Title: Protein abundance in shoot apex, cotyledons and first leaves of 7-day-old Arabidopsis thaliana seedlings (rows 1–254 of 13234)

The aerial part of Col-0 seedlings, comprising the shoot apical meristem, cotyledons and first true leaves, was collected after a week on half-strength MS plates under continuous light. It was digested whole and measured by label-free mass spectrometry. Because the sample is mostly green leaf tissue, it is dominated by chloroplast proteins rather than by the meristem.

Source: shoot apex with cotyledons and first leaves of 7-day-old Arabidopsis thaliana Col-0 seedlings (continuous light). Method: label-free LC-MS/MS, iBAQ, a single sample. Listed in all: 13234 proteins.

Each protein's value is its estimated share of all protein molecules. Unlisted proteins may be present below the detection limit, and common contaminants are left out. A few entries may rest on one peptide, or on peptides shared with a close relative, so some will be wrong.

gene,name,amount (%)
rbcL,Ribulose bisphosphate carboxylase large chain,2.8
RBCS-2B,"Ribulose bisphosphate carboxylase small subunit 2B, chloroplastic",1.6
RCA,"Ribulose bisphosphate carboxylase/oxygenase activase, chloroplastic",0.96
atpB,"ATP synthase subunit beta, chloroplastic",0.9
psbB,Photosystem II CP47 reaction center protein,0.82
psbA,Photosystem II protein D1,0.71
BCA2,"Beta carbonic anhydrase 2, chloroplastic",0.59
LHCB5,"Chlorophyll a-b binding protein CP26, chloroplastic",0.55
LHCA3,"Photosystem I chlorophyll a/b-binding protein 3-1, chloroplastic",0.54
psbC,Photosystem II CP43 reaction center protein,0.52
psbD,Photosystem II D2 protein,0.51
TIP1-2,Aquaporin TIP1-2,0.48
PGK1,"Phosphoglycerate kinase 1, chloroplastic",0.45
A1,,0.44
LHCB1.1,,0.44
atpA,"ATP synthase subunit alpha, chloroplastic",0.43
PSBO1,"Oxygen-evolving enhancer protein 1-1, chloroplastic",0.42
psaC,Photosystem I iron-sulfur center,0.41
RPS8A,Small ribosomal subunit protein eS8z,0.41
At1g32060,"Phosphoribulokinase, chloroplastic",0.38
GAPB,"Glyceraldehyde-3-phosphate dehydrogenase GAPB, chloroplastic",0.37
PSBP1,"Oxygen-evolving enhancer protein 2-1, chloroplastic",0.37
TKL-1,"Transketolase-1, chloroplastic",0.36
GDCST,"Aminomethyltransferase, mitochondrial",0.36
SHM1,"Serine hydroxymethyltransferase 1, mitochondrial",0.35
RPL9B,Large ribosomal subunit protein uL6z/uL6y,0.35
GLO1,Glycolate oxidase 1,0.35
GLN2,"Glutamine synthetase, chloroplastic/mitochondrial",0.35
RBCS-1B,"Ribulose bisphosphate carboxylase small subunit 1B, chloroplastic",0.35
petA,Cytochrome f,0.34
psbH,Photosystem II reaction center protein H,0.34
TUFA,"Elongation factor Tu, chloroplastic",0.33
MS1,5-methyltetrahydropteroyltriglutamate--homocysteine methyltransferase 1,0.33
GAPC1,"Glyceraldehyde-3-phosphate dehydrogenase GAPC1, cytosolic",0.32
psaD1,"Photosystem I reaction center subunit II-1, chloroplastic",0.32
RPL14B,Large ribosomal subunit protein eL14y,0.3
RPL23AB,Large ribosomal subunit protein uL23y,0.29
At4g23670,Bet v I/Major latex protein domain-containing protein,0.29
APX1,"L-ascorbate peroxidase 1, cytosolic",0.29
psaA,Photosystem I P700 chlorophyll a apoprotein A1,0.29
psaB,Photosystem I P700 chlorophyll a apoprotein A2,0.29
FBA2,"Fructose-bisphosphate aldolase 2, chloroplastic",0.29
GGAT1,Glutamate--glyoxylate aminotransferase 1,0.28
GLP1,Germin-like protein subfamily 3 member 1,0.28
GLDP1,"Glycine dehydrogenase (decarboxylating) 1, mitochondrial",0.28
RPS20A,Small ribosomal subunit protein uS10z/uS10x,0.27
CPN60A1,"Chaperonin 60 subunit alpha 1, chloroplastic",0.27
CSP41B,"Chloroplast stem-loop binding protein of 41 kDa b, chloroplastic",0.27
atpF,"ATP synthase subunit b, chloroplastic",0.27
GAPA1,"Glyceraldehyde-3-phosphate dehydrogenase GAPA1, chloroplastic",0.27
CPN60B1,"Chaperonin 60 subunit beta 1, chloroplastic",0.26
TUBB3,,0.26
PBP1,PYK10-binding protein 1,0.25
RPL30C,Large ribosomal subunit protein eL30x,0.25
LHCB4.2,"Chlorophyll a-b binding protein CP29.2, chloroplastic",0.25
TUBA4,,0.24
HSP70-1,Heat shock 70 kDa protein 1,0.24
PSBQ1,"Oxygen-evolving enhancer protein 3-1, chloroplastic",0.24
PSAF,"Photosystem I reaction center subunit III, chloroplastic",0.24
RBCS-1A,"Ribulose bisphosphate carboxylase small subunit 1A, chloroplastic",0.23
SAHH1,Adenosylhomocysteinase 1,0.23
TCTP1,Translationally-controlled tumor protein 1,0.23
PSAL,"Photosystem I reaction center subunit XI, chloroplastic",0.23
DRT112,"Plastocyanin major isoform, chloroplastic",0.23
RPS4B,Small ribosomal subunit protein eS4y,0.23
RPL27AB,Large ribosomal subunit protein uL15y,0.23
LHCB3,"Chlorophyll a-b binding protein 3, chloroplastic",0.23
CYP20-3,"Peptidyl-prolyl cis-trans isomerase CYP20-3, chloroplastic",0.22
LOS1,Elongation factor 2,0.22
RPS17B,Small ribosomal subunit protein eS17y,0.22
CLPC1,"Chaperone protein ClpC1, chloroplastic",0.22
LHCB6,,0.22
At5g19510,Elongation factor 1-beta 2,0.22
TIP1-1,Aquaporin TIP1-1,0.22
At3g55800,"Sedoheptulose-1,7-bisphosphatase, chloroplastic",0.21
psbF,Cytochrome b559 subunit beta,0.21
CPN20,"20 kDa chaperonin, chloroplastic",0.21
RPL15A,Large ribosomal subunit protein eL15z,0.21
psbE,Cytochrome b559 subunit alpha,0.21
METK3,S-adenosylmethionine synthase 3,0.2
CAT2,Catalase-2,0.2
RPL18C,Large ribosomal subunit protein eL18x,0.2
RPL8C,Large ribosomal subunit protein uL2x,0.2
BGLU23,Beta-glucosidase 23,0.2
THI1,"Thiamine thiazole synthase, chloroplastic",0.2
BAS1,"2-Cys peroxiredoxin BAS1, chloroplastic",0.2
FSD1,"Superoxide dismutase [Fe] 1, chloroplastic",0.2
RPS6B,Small ribosomal subunit protein eS6y,0.19
RPL5A,Large ribosomal subunit protein uL18z,0.19
GER3,Germin-like protein subfamily 3 member 3,0.19
petD,Cytochrome b6-f complex subunit 4,0.19
petC,"Cytochrome b6-f complex iron-sulfur subunit, chloroplastic",0.19
RPP2A,Large ribosomal subunit protein P2z,0.19
ENO2,Bifunctional enolase 2/transcriptional activator,0.19
At1g53240,"Malate dehydrogenase 1, mitochondrial",0.19
LFNR1,"Ferredoxin--NADP reductase, leaf isozyme 1, chloroplastic",0.19
RPL6B,Large ribosomal subunit protein eL6y,0.19
GSTF9,Glutathione S-transferase F9,0.18
CICDH,Cytosolic isocitrate dehydrogenase [NADP],0.18
ATPC1,"ATP synthase gamma chain 1, chloroplastic",0.18
At3g62290,AT3G62290 protein,0.17
METK4,S-adenosylmethionine synthase 4,0.17
RPSaA,Small ribosomal subunit protein uS2z,0.17
RPS14C,Small ribosomal subunit protein uS11x,0.17
At5g08690,"ATP synthase subunit beta-2, mitochondrial",0.17
RPL11B,Large ribosomal subunit protein uL5y/uL5x/uL5w,0.17
TIM,"Triosephosphate isomerase, chloroplastic",0.17
RPS11A,Small ribosomal subunit protein uS17z,0.17
At5g02160,(thale cress) hypothetical protein,0.17
CP31A,"31 kDa ribonucleoprotein, chloroplastic",0.17
rpl2-A,Large ribosomal subunit protein uL2cz/uL2cy,0.17
ARP1,Large ribosomal subunit protein uL3z,0.16
CYP18-4,Peptidyl-prolyl cis-trans isomerase CYP18-4,0.16
ADK1,Adenosine kinase 1,0.16
CYP19-1,Peptidyl-prolyl cis-trans isomerase CYP19-1,0.16
ACT7,Actin-7,0.16
At1g30230,Elongation factor 1-delta 1,0.16
RPL28A,Large ribosomal subunit protein eL28z,0.16
HSP70-6,"Heat shock 70 kDa protein 6, chloroplastic",0.16
HSP90-2,Heat shock protein 90-2,0.16
RPL37AC,Large ribosomal subunit protein eL43y,0.16
CTIMC,"Triosephosphate isomerase, cytosolic",0.16
RPS13B,Small ribosomal subunit protein uS15y,0.15
RPL23A,Large ribosomal subunit protein uL14x/uL14z/uL14y,0.15
RPL18AB,Large ribosomal subunit protein eL20y,0.15
AGT1,Serine--glyoxylate aminotransferase,0.15
MDH1,"Malate dehydrogenase 1, cytoplasmic",0.15
CAS,"Calcium sensing receptor, chloroplastic",0.15
CFBP1,"Fructose-1,6-bisphosphatase 1, chloroplastic",0.15
RPL6,Large ribosomal subunit protein uL6c,0.15
At2g07698,"ATP synthase subunit alpha, mitochondrial",0.14
ML3,MD-2-related lipid-recognition protein 3,0.14
AAC1,"ADP,ATP carrier protein 1, mitochondrial",0.14
RPS27AB,Ubiquitin-ribosomal protein eS31y fusion protein,0.14
GDH3,"Glycine cleavage system H protein 3, mitochondrial",0.14
CHLP,"Geranylgeranyl diphosphate reductase, chloroplastic",0.14
HPR,"Glycerate dehydrogenase HPR, peroxisomal",0.14
RPL32A,Large ribosomal subunit protein eL32z,0.14
RPS2C,Small ribosomal subunit protein uS5x,0.14
PSAH1,"Photosystem I reaction center subunit VI-1, chloroplastic",0.14
RPL27B,Large ribosomal subunit protein eL27y,0.13
RPS1,Small ribosomal subunit protein bS1c,0.13
RPS16A,Small ribosomal subunit protein uS9z,0.13
RPL21A,Large ribosomal subunit protein eL21z/eL21y,0.13
BCA1,"Beta carbonic anhydrase 1, chloroplastic",0.13
rpl14,Large ribosomal subunit protein uL14c,0.13
RUB1,Ubiquitin-NEDD8-like protein RUB1,0.13
petB,Cytochrome b6,0.13
ACT2,Actin-2,0.13
At3g15360,"Thioredoxin M4, chloroplastic",0.13
FBA8,"Fructose-bisphosphate aldolase 8, cytosolic",0.13
RPS24B,Small ribosomal subunit protein eS24y,0.13
PGLP1A,,0.13
RPL4D,Large ribosomal subunit protein uL4y,0.13
RPL1,Large ribosomal subunit protein uL1c,0.13
NDK1,Nucleoside diphosphate kinase 1,0.13
PSBS,"Photosystem II 22 kDa protein, chloroplastic",0.13
rps11,Small ribosomal subunit protein uS11c,0.12
PSAN,"Photosystem I reaction center subunit N, chloroplastic",0.12
GSA2,"Glutamate-1-semialdehyde 2,1-aminomutase 2, chloroplastic",0.12
RPS3B,Small ribosomal subunit protein uS3y,0.12
LHCA1,"Chlorophyll a-b binding protein 6, chloroplastic",0.12
RPI3,"Probable ribose-5-phosphate isomerase 3, chloroplastic",0.12
RPL26A,Large ribosomal subunit protein uL24z,0.12
RPL9,Large ribosomal subunit protein bL9c,0.12
RPL31,Large ribosomal subunit protein bL31c,0.12
RPE,"Ribulose-5-phosphate-3-epimerase, chloroplastic",0.12
PSAE1,"Photosystem I reaction center subunit IV A, chloroplastic",0.12
atpE,"ATP synthase epsilon chain, chloroplastic",0.12
PMDH2,"Malate dehydrogenase 2, peroxisomal",0.12
CSP41A,"Chloroplast stem-loop binding protein of 41 kDa a, chloroplastic",0.12
RPP3B,Large ribosomal subunit protein P3y,0.12
RPS9B,Small ribosomal subunit protein uS4z,0.12
RPL7AB,Large ribosomal subunit protein eL8y,0.12
CPEFG,"Elongation factor G, chloroplastic",0.12
GSTU20,Glutathione S-transferase U20,0.12
RBG7,Glycine-rich RNA-binding protein 7,0.11
PRXIIB,Peroxiredoxin-2B,0.11
RPS15AA,Small ribosomal subunit protein uS8z/uS8w,0.11
HEMC,"Porphobilinogen deaminase, chloroplastic",0.11
RPL5,Large ribosomal subunit protein uL5c,0.11
PRXIIE,"Peroxiredoxin-2E, chloroplastic",0.11
GLU1,"Ferredoxin-dependent glutamate synthase 1, chloroplastic/mitochondrial",0.11
RPS5A,Small ribosomal subunit protein uS7z,0.11
LHB1B2,,0.11
PSRP2,Small ribosomal subunit protein cS22,0.11
TGG1,Myrosinase 1,0.11
FTSH2,"ATP-dependent zinc metalloprotease FTSH 2, chloroplastic",0.11
OMT1,Flavone 3'-O-methyltransferase 1,0.11
VHA-c3,,0.11
PORB,"Protochlorophyllide reductase B, chloroplastic",0.11
rps3,Small ribosomal subunit protein uS3c,0.11
GLL23,Inactive GDSL esterase/lipase-like protein 23,0.11
RPP0B,Large ribosomal subunit protein uL10y,0.11
LPD1,"Dihydrolipoyl dehydrogenase 1, mitochondrial",0.11
CP29B,"RNA-binding protein CP29B, chloroplastic",0.1
RAN1,GTP-binding nuclear protein Ran-1,0.1
At1g57720,Probable elongation factor 1-gamma 2,0.1
CYFBP,"Fructose-1,6-bisphosphatase, cytosolic",0.1
CAT3,Catalase-3,0.1
RACK1A,Small ribosomal subunit protein RACK1z,0.1
VHA-B1,V-type proton ATPase subunit B1,0.1
NIT1,Nitrilase 1,0.1
At2g45180,At2g45180,0.1
RPL38A,Large ribosomal subunit protein eL38z/eL38y,0.1
RPS17,Small ribosomal subunit protein uS17c,0.1
CHLI2,"Magnesium-chelatase subunit ChlI-2, chloroplastic",0.099
PGK3,"Phosphoglycerate kinase 3, cytosolic",0.099
PTAC16,"Protein PLASTID TRANSCRIPTIONALLY ACTIVE 16, chloroplastic",0.098
EIF4A1,Eukaryotic initiation factor 4A-1,0.098
rps4,Small ribosomal subunit protein uS4c,0.098
TRXM2,"Thioredoxin M2, chloroplastic",0.098
BIP2,Heat shock 70 kDa protein BIP2,0.098
At5g14910,AT5g14910/F2G14_30,0.097
FTSH1,"ATP-dependent zinc metalloprotease FTSH 1, chloroplastic",0.097
RPL12C,Large ribosomal subunit protein bL12cx,0.097
PETs,"Polyprotein of EF-Ts, chloroplastic",0.097
RPL4,Large ribosomal subunit protein uL4c,0.096
FKBP12,Peptidyl-prolyl cis-trans isomerase FKBP12,0.095
RPS23B,Small ribosomal subunit protein uS12y,0.095
RPL34C,Large ribosomal subunit protein eL34x,0.095
RPS3AB,Small ribosomal subunit protein eS1y,0.095
ATPD,"ATP synthase subunit delta, chloroplastic",0.095
RPL3A,Large ribosomal subunit protein uL3c,0.094
At1g07660,Histone H4,0.094
RPS28A,Small ribosomal subunit protein eS28z/eS28y,0.094
At3g58610,"Ketol-acid reductoisomerase, chloroplastic",0.094
PRXQ,"Peroxiredoxin Q, chloroplastic",0.093
RPS7C,Small ribosomal subunit protein eS7x,0.093
rpl16,Large ribosomal subunit protein uL16c,0.093
SHM4,Serine hydroxymethyltransferase 4,0.093
FLA8,Fasciclin-like arabinogalactan protein 8,0.093
HSP90-5,"Heat shock protein 90-5, chloroplastic",0.092
H2B,Histone H2B.6,0.092
CP29A,"29 kDa ribonucleoprotein, chloroplastic",0.092
RPL17B,Large ribosomal subunit protein uL22y,0.092
RPL13B,Large ribosomal subunit protein eL13z,0.092
VDAC1,Mitochondrial outer membrane protein porin 1,0.091
At3g63540,"Thylakoid lumenal 19 kDa protein, chloroplastic",0.091
FBA1,"Fructose-bisphosphate aldolase 1, chloroplastic",0.09
LFNR2,"Ferredoxin--NADP reductase, leaf isozyme 2, chloroplastic",0.09
At4g32260,ATPase b'-subunit,0.09
CHLM,"Magnesium protoporphyrin IX methyltransferase, chloroplastic",0.089
RPS11C,Small ribosomal subunit protein uS17x,0.089
RPS18A,Small ribosomal subunit protein uS13z/uS13y/uS13x,0.089
MLP423,MLP-like protein 423,0.088
RPL10C,Large ribosomal subunit protein uL16x,0.088
AED3,Aspartyl protease AED3,0.087
RPL15,Large ribosomal subunit protein uL15c,0.086
VDAC3,Mitochondrial outer membrane protein porin 3,0.086
At3g02730,"Thioredoxin F1, chloroplastic",0.085
PSAK,"Photosystem I reaction center subunit psaK, chloroplastic",0.085
VHA-A,V-type proton ATPase catalytic subunit A,0.084
LHCA4,"Chlorophyll a-b binding protein 4, chloroplastic",0.083

Rubisco large and small subunits, Rubisco activase and photosystem core subunits lead the list. Photorespiratory enzymes also rank highly, including glycolate oxidase, glutamate–glyoxylate aminotransferase and the mitochondrial glycine decarboxylase and serine hydroxymethyltransferase.